# Tunicamycin-induced changes in apolar lipids of wild-type Arabidopsis seedling shoots

Wild-type Col-0 Arabidopsis seedlings were grown for 14 days on medium with 100 ng/ml tunicamycin or with DMSO alone, and shoots were harvested separately from roots. Tunicamycin inhibits N-linked glycosylation in the endoplasmic reticulum, causing chronic ER stress and activating the unfolded protein response. Apolar lipids were profiled by reversed-phase LC-MS/MS in positive mode.

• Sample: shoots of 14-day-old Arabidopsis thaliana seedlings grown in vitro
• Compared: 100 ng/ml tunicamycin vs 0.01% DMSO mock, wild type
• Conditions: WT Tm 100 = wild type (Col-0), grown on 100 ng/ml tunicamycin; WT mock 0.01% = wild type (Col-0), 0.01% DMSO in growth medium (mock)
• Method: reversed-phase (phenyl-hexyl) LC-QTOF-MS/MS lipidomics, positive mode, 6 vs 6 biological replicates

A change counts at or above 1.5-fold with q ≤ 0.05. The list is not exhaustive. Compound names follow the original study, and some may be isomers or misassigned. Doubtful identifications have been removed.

Of 102 compounds compared, 3 were higher and none lower in “WT Tm 100” than in “WT mock 0.01%”.

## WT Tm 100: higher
molecule	fold	replicates agreeing
TG 18:1_20:1_22:1	2x	6/6
TG 18:1_20:1_20:1	1.7x	6/6
PG 16:0_18:3	1.7x	6/6

The triacylglycerols that rise carry eicosenoic acid (20:1). This fatty acid is characteristic of Arabidopsis seed storage oil, so the rise may reflect oil retained in the cotyledons of growth-inhibited seedlings. Tunicamycin slows seedling growth, so part of any shift can come from altered tissue composition.